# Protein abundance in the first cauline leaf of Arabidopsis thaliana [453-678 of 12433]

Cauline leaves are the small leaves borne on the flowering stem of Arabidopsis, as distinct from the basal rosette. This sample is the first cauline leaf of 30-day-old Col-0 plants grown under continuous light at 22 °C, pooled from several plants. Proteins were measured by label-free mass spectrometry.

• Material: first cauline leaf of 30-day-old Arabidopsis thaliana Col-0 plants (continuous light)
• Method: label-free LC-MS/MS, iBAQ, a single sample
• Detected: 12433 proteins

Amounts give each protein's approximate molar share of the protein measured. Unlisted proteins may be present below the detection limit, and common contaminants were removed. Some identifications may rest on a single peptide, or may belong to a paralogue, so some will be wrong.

| Symbol | Description | Abundance (%) |
| --- | --- | --- |
| CP31B | RNA-binding protein CP31B, chloroplastic | 0.041 |
| At5g13850 | Nascent polypeptide-associated complex subunit alpha-like protein 3 | 0.041 |
| At5g20950 | Beta-D-glucan exohydrolase-like protein | 0.041 |
| At5g11200 | RNA helicase | 0.041 |
| atpI | ATP synthase subunit a, chloroplastic | 0.04 |
| PAB1 | Proteasome subunit alpha type-2-A | 0.04 |
| PGMP | Phosphoglucomutase, chloroplastic | 0.04 |
| UGP1 | UTP--glucose-1-phosphate uridylyltransferase 1 | 0.04 |
| At1g29660 | GDSL esterase/lipase At1g29660 | 0.04 |
| ALAAT1 | Alanine aminotransferase 1, mitochondrial | 0.04 |
| XYL1 | Alpha-xylosidase 1 | 0.04 |
| YMF19 | ATP synthase protein YMF19 | 0.039 |
| NDPK2 | Nucleoside diphosphate kinase II, chloroplastic | 0.039 |
| TIG | Trigger factor-like protein TIG, Chloroplastic | 0.039 |
| NTF2B | Nuclear transport factor 2B | 0.039 |
| FKBP12 | Peptidyl-prolyl cis-trans isomerase FKBP12 | 0.039 |
| PAP3 | Probable plastid-lipid-associated protein 3, chloroplastic | 0.039 |
| STR11 | Rhodanese-like domain-containing protein 11, chloroplastic | 0.039 |
| THF1 | Protein THYLAKOID FORMATION 1, chloroplastic | 0.038 |
| PSBT | Photosystem II 5 kDa protein, chloroplastic | 0.038 |
| ELF5A-2 | Eukaryotic translation initiation factor 5A-2 | 0.038 |
| PAP26 | Bifunctional purple acid phosphatase 26 | 0.038 |
| EXPA1 | Expansin-A1 | 0.038 |
| PIP1-5 | Probable aquaporin PIP1-5 | 0.038 |
| MAM1 | Methylthioalkylmalate synthase 1, chloroplastic | 0.038 |
| At1g04420 | Aldo/keto reducatase family protein | 0.038 |
| SSU3 | 3-isopropylmalate dehydratase small subunit 3 | 0.038 |
| CDSP32 | Thioredoxin-like protein CDSP32, chloroplastic | 0.038 |
| HSP90-5 | Heat shock protein 90-5, chloroplastic | 0.037 |
| GLP4 | Germin-like protein subfamily 2 member 1 | 0.037 |
| HEME2 | Uroporphyrinogen decarboxylase 2, chloroplastic | 0.037 |
| RCCR | Red chlorophyll catabolite reductase, chloroplastic | 0.037 |
| FTSH5 | ATP-dependent zinc metalloprotease FTSH 5, chloroplastic | 0.037 |
| LPD2 | Dihydrolipoyl dehydrogenase 2, chloroplastic | 0.037 |
| EMB2360 | Glutathione reductase, chloroplastic | 0.037 |
| At5g19140 | (thale cress) hypothetical protein | 0.037 |
| FKBP16-4 | Peptidyl-prolyl cis-trans isomerase FKBP16-4, chloroplastic | 0.037 |
| TIC62 | Protein TIC 62, chloroplastic | 0.037 |
| NDPK3 | Nucleoside diphosphate kinase III, chloroplastic/mitochondrial | 0.037 |
| NADP-ME2 | NADP-dependent malic enzyme 2 | 0.037 |
| FLA7 | Fasciclin-like arabinogalactan protein 7 | 0.037 |
| At2g27680 | At2g27680/F15K20.22 | 0.037 |
| FBA6 | Fructose-bisphosphate aldolase 6, cytosolic | 0.037 |
| At1g21440 | At1g21440 | 0.037 |
| ML3 | MD-2-related lipid-recognition protein 3 | 0.037 |
| RPS27B | Small ribosomal subunit protein eS27y | 0.037 |
| TUBB6 | Tubulin beta-6 chain | 0.036 |
| At4g24830 | Argininosuccinate synthase, chloroplastic | 0.036 |
| ADF3 | Actin-depolymerizing factor 3 | 0.036 |
| At1g32220 | Uncharacterized protein At1g32220, chloroplastic | 0.036 |
| HSP70-7 | Heat shock 70 kDa protein 7, chloroplastic | 0.036 |
| At2g19940 | Probable N-acetyl-gamma-glutamyl-phosphate reductase, chloroplastic | 0.036 |
| GRXS12 | Monothiol glutaredoxin-S12, chloroplastic | 0.036 |
| RPL10 | Large ribosomal subunit protein uL10c | 0.036 |
| RPL22B | Large ribosomal subunit protein eL22z | 0.036 |
| MP3 | Probable steroid-binding protein 3 | 0.036 |
| At3g54400 | Peptidase A1 domain-containing protein | 0.036 |
| At1g09310 | T31J12.3 protein | 0.036 |
| APA1 | Aspartic proteinase A1 | 0.036 |
| PNSB2 | Photosynthetic NDH subunit of subcomplex B 2, chloroplastic | 0.036 |
| CEQORH | Chloroplast envelope quinone oxidoreductase homolog | 0.035 |
| At3g23600 | Dienelactone hydrolase domain-containing protein | 0.035 |
| LRX4 | Leucine-rich repeat extensin-like protein 4 | 0.035 |
| At1g04040 | At1g04040/F21M11_2 | 0.035 |
| At5g22580 | Stress-response A/B barrel domain-containing protein At5g22580 | 0.035 |
| ASP2 | Aspartate aminotransferase, cytoplasmic isozyme 1 | 0.035 |
| MLP423 | MLP-like protein 423 | 0.035 |
| QCR9 | Cytochrome b-c1 complex subunit 9, mitochondrial | 0.035 |
| CHC2 | Clathrin heavy chain 2 | 0.034 |
| CCD1 | Carotenoid 9,10(9',10')-cleavage dioxygenase 1 | 0.034 |
| RABB1C | Ras-related protein RABB1c | 0.034 |
| YchF1 | Obg-like ATPase 1 | 0.034 |
| ABCG36 | ABC transporter G family member 36 | 0.034 |
| SPDSYN1 | Spermidine synthase 1 | 0.034 |
| LTPG1 | Non-specific lipid transfer protein GPI-anchored 1 | 0.034 |
| At1g14345 | NAD(P)-linked oxidoreductase superfamily protein | 0.034 |
| SKU5 | Monocopper oxidase-like protein SKU5 | 0.034 |
| GRF4 | 14-3-3-like protein GF14 phi | 0.034 |
| RPT6A | 26S proteasome regulatory subunit 8 homolog A | 0.034 |
| rps5 | Small ribosomal subunit protein uS5c | 0.034 |
| CCD4 | Probable carotenoid cleavage dioxygenase 4, chloroplastic | 0.034 |
| GSTU5 | Glutathione S-transferase U5 | 0.034 |
| At1g76160 | Pectinesterase, putative | 0.033 |
| TUBB4 | Tubulin beta-4 chain | 0.033 |
| LIR1 | Light-regulated protein 1, chloroplastic | 0.033 |
| GSH1 | Glutamate--cysteine ligase, chloroplastic | 0.033 |
| RPL30B | Large ribosomal subunit protein eL30y | 0.033 |
| PNSL4 | Photosynthetic NDH subunit of lumenal location 4, chloroplastic | 0.033 |
| At5g13450 | ATP synthase subunit O, mitochondrial | 0.033 |
| At5g01650 | Tautomerase/MIF superfamily protein | 0.033 |
| UCRY | Cytochrome b-c1 complex subunit 10, mitochondrial | 0.033 |
| PGM2 | Probable 2,3-bisphosphoglycerate-independent phosphoglycerate mutase 2 | 0.033 |
| At3g12390 | Nascent polypeptide-associated complex subunit alpha-like protein 1 | 0.033 |
| RPS27D | Small ribosomal subunit protein eS27w | 0.033 |
| SFGH | S-formylglutathione hydrolase | 0.033 |
| FLA2 | Fasciclin-like arabinogalactan protein 2 | 0.033 |
| CPN10-2 | 10 kDa chaperonin 2, chloroplastic | 0.033 |
| MES2 | Methylesterase 2 | 0.033 |
| AT5G37360 |  | 0.033 |
| At3g24170 | Glutathione reductase, cytosolic | 0.033 |
| PGD2 | 6-phosphogluconate dehydrogenase, decarboxylating 2 | 0.032 |
| DXR | 1-deoxy-D-xylulose 5-phosphate reductoisomerase, chloroplastic | 0.032 |
| SOT18 | Cytosolic sulfotransferase 18 | 0.032 |
| At5g08530 | NADH dehydrogenase [ubiquinone] flavoprotein 1, mitochondrial | 0.032 |
| At3g55410 | 2-oxoglutarate dehydrogenase, E1 subunit-like protein | 0.032 |
| LHCA2 | Photosystem I chlorophyll a/b-binding protein 2, chloroplastic | 0.032 |
| At5g55070 | Dihydrolipoyllysine-residue succinyltransferase component of 2-oxoglutarate dehydrogenase complex 1, mitochondrial | 0.032 |
| TIC110 | Protein TIC110, chloroplastic | 0.032 |
| GSTL3 | Glutathione S-transferase L3 | 0.032 |
| At5g52840 | Probable NADH dehydrogenase [ubiquinone] 1 alpha subcomplex subunit 5, mitochondrial | 0.032 |
| EMB1241 |  | 0.032 |
| At2g44920 | Thylakoid lumenal 15 kDa protein 1, chloroplastic | 0.032 |
| ALDH11A3 | NADP-dependent glyceraldehyde-3-phosphate dehydrogenase | 0.032 |
| HTR2 | Histone H3.1 | 0.032 |
| ERD14 | Dehydrin ERD14 | 0.032 |
| AKR2A | Ankyrin repeat domain-containing protein 2A | 0.032 |
| GEP | Probable glutamyl endopeptidase, chloroplastic | 0.032 |
| At1g75280 | Isoflavone reductase homolog P3 | 0.032 |
| LACS4 | Long chain acyl-CoA synthetase 4 | 0.032 |
| PPD1 | PsbP domain-containing protein 1, chloroplastic | 0.032 |
| At1g68590 | Small ribosomal subunit protein cS23z | 0.032 |
| At3g58610 | Ketol-acid reductoisomerase, chloroplastic | 0.032 |
| VHA-a3 | V-type proton ATPase subunit a3 | 0.031 |
| HPR2 | Glyoxylate/hydroxypyruvate reductase A HPR2 | 0.031 |
| LHCB4.3 | Chlorophyll a-b binding protein CP29.3, chloroplastic | 0.031 |
| DIR20 | Dirigent protein 20 | 0.031 |
| ASPG1 | Protein ASPARTIC PROTEASE IN GUARD CELL 1 | 0.031 |
| XTH6 | Probable xyloglucan endotransglucosylase/hydrolase protein 6 | 0.031 |
| AIG2B | Protein AIG2 B | 0.031 |
| rps15 | Small ribosomal subunit protein uS15c | 0.031 |
| RTNLB1 | Reticulon-like protein B1 | 0.031 |
| At4g39970 | Haloacid dehalogenase-like hydrolase domain-containing protein At4g39970 | 0.031 |
| RPL24 | Large ribosomal subunit protein uL24c | 0.031 |
| PNSB1 | Photosynthetic NDH subunit of subcomplex B 1, chloroplastic | 0.031 |
| ndhI | NAD(P)H-quinone oxidoreductase subunit I, chloroplastic | 0.031 |
| RPS20B | Small ribosomal subunit protein uS10y | 0.031 |
| AT2G30200 |  | 0.031 |
| CNX1 | Calnexin homolog 1 | 0.031 |
| At2g35410 | Putative chloroplast RNA binding protein | 0.031 |
| RPS18A | Small ribosomal subunit protein uS13z/uS13y/uS13x | 0.031 |
| At3g13930 | Dihydrolipoyllysine-residue acetyltransferase component 2 of pyruvate dehydrogenase complex, mitochondrial | 0.03 |
| At5g10160 | 3-hydroxyacyl-[acyl-carrier-protein] dehydratase | 0.03 |
| RPS11C | Small ribosomal subunit protein uS17x | 0.03 |
| CYP37 | Peptidyl-prolyl cis-trans isomerase CYP37, chloroplastic | 0.03 |
| ACO1 | Aconitate hydratase 1 | 0.03 |
| FER3 | Ferritin-3, chloroplastic | 0.03 |
| CRT2 | Calreticulin-2 | 0.03 |
| HINT1 | Adenylylsulfatase HINT1 | 0.03 |
| CLPP4 | ATP-dependent Clp protease proteolytic subunit 4, chloroplastic | 0.03 |
| GLDP2 | Glycine dehydrogenase (decarboxylating) 2, mitochondrial | 0.03 |
| SBT1.7 | Subtilisin-like protease SBT1.7 | 0.03 |
| MYH | Adenine DNA glycosylase | 0.03 |
| VHA-C | V-type proton ATPase subunit C | 0.03 |
| AAE3 | Oxalate--CoA ligase | 0.03 |
| LQY1 | Protein disulfide-isomerase LQY1, chloroplastic | 0.029 |
| PAG1 | Proteasome subunit alpha type-3 | 0.029 |
| LAP2 | Leucine aminopeptidase 2, chloroplastic | 0.029 |
| AT1G51400 |  | 0.029 |
| PAE7 | Pectin acetylesterase 7 | 0.029 |
| At3g48140 | (thale cress) hypothetical protein | 0.029 |
| At4g25900 | glucose-6-phosphate 1-epimerase | 0.029 |
| BAM3 | Beta-amylase 3, chloroplastic | 0.029 |
| ndhU | NAD(P)H-quinone oxidoreductase subunit U, chloroplastic | 0.029 |
| NIT3 | Nitrilase 3 | 0.029 |
| FLA13 | Fasciclin-like arabinogalactan protein 13 | 0.029 |
| ATSEH |  | 0.029 |
| At3g59780 | Rhodanese/Cell cycle control phosphatase superfamily protein | 0.029 |
| PSAT1 | Phosphoserine aminotransferase 1, chloroplastic | 0.029 |
| PGD3 | 6-phosphogluconate dehydrogenase, decarboxylating 3, chloroplastic | 0.029 |
| At5g28840 | GDP-mannose 3,5-epimerase | 0.029 |
| CPN10 | 10 kDa chaperonin, mitochondrial | 0.029 |
| FKBP17-2 | Peptidyl-prolyl cis-trans isomerase FKBP17-2, chloroplastic | 0.029 |
| BAM5 | Beta-amylase 5 | 0.028 |
| PPA2 | Soluble inorganic pyrophosphatase 2 | 0.028 |
| ATJ3 | Chaperone protein dnaJ 3 | 0.028 |
| CHLI1 | Magnesium-chelatase subunit ChlI-1, chloroplastic | 0.028 |
| ndhH | NAD(P)H-quinone oxidoreductase subunit H, chloroplastic | 0.028 |
| GLY3 | Persulfide dioxygenase ETHE1 homolog, mitochondrial | 0.028 |
| CYP20-1 | Peptidyl-prolyl cis-trans isomerase CYP20-1 | 0.028 |
| GDPDL3 | Glycerophosphodiester phosphodiesterase GDPDL3 | 0.028 |
| RGP2 | UDP-arabinopyranose mutase 2 | 0.028 |
| RABH1B | Ras-related protein RABH1b | 0.028 |
| PBA1 | Proteasome subunit beta type-6 | 0.028 |
| PPD6 | PsbP domain-containing protein 6, chloroplastic | 0.028 |
| APXT | L-ascorbate peroxidase T, chloroplastic | 0.028 |
| PDIL2-1 | Protein disulfide-isomerase like 2-1 | 0.028 |
| CSD3 | Superoxide dismutase [Cu-Zn] 3 | 0.028 |
| EBP1 | ERBB-3 BINDING PROTEIN 1 | 0.028 |
| PMM | Phosphomannomutase | 0.028 |
| FUM2 | Fumarate hydratase 2 | 0.028 |
| CP12-1 | Calvin cycle protein CP12-1, chloroplastic | 0.028 |
| At4g24780 | Probable pectate lyase 18 | 0.028 |
| PGDH1 | D-3-phosphoglycerate dehydrogenase 1, chloroplastic | 0.028 |
| At2g34460 | Uncharacterized protein At2g34460, chloroplastic | 0.028 |
| ndhK | NAD(P)H-quinone oxidoreductase subunit K, chloroplastic | 0.028 |
| RPL13B | Large ribosomal subunit protein eL13z | 0.027 |
| At3g52300 | ATP synthase subunit d, mitochondrial | 0.027 |
| FFC | Signal recognition particle subunit SRP54, chloroplastic | 0.027 |
| GAD2 | Glutamate decarboxylase 2 | 0.027 |
| UGT88A1 | UDP-glycosyltransferase 88A1 | 0.027 |
| PIFI | Protein POST-ILLUMINATION CHLOROPHYLL FLUORESCENCE INCREASE, chloroplastic | 0.027 |
| KAS2 | 3-oxoacyl-[acyl-carrier-protein] synthase II, chloroplastic | 0.027 |
| TS1 | Threonine synthase 1, chloroplastic | 0.027 |
| At2g42690 | Phospholipase A1-IIdelta | 0.027 |
| NTR2 | Thioredoxin reductase 2 | 0.027 |
| At5g06060 | Tropinone reductase homolog At5g06060 | 0.027 |
| COX6B-1 | Cytochrome c oxidase subunit 6b-1 | 0.027 |
| At5g42765 | Uncharacterized protein | 0.027 |
| UGT74B1 | UDP-glycosyltransferase 74B1 | 0.027 |
| At1g66430 | Probable fructokinase-6, chloroplastic | 0.027 |
| TUBB5 | Tubulin beta-5 chain | 0.027 |
| ALDH10A8 | Aminoaldehyde dehydrogenase ALDH10A8, chloroplastic | 0.027 |
| RPL17B | Large ribosomal subunit protein uL22y | 0.027 |
| At1g01170 | (thale cress) hypothetical protein | 0.027 |
| BCA4 | Beta carbonic anhydrase 4 | 0.027 |
| AT1G03230 |  | 0.027 |
| OTC | Ornithine transcarbamylase, chloroplastic | 0.027 |
| HXK1 | Hexokinase-1 | 0.027 |
| RPS6 | Small ribosomal subunit protein bS6c | 0.027 |
| BTR1 | Protein BTR1 | 0.027 |
| PBD2 | Proteasome subunit beta type-2-B | 0.027 |
| CHL | Chloroplastic lipocalin | 0.027 |
| DGK2 | Diacylglycerol kinase 2 | 0.027 |
| PORC | Protochlorophyllide reductase C, chloroplastic | 0.027 |
| At4g13200 | Uncharacterized protein At4g13200, chloroplastic | 0.027 |
| RPS7A | Small ribosomal subunit protein eS7z | 0.026 |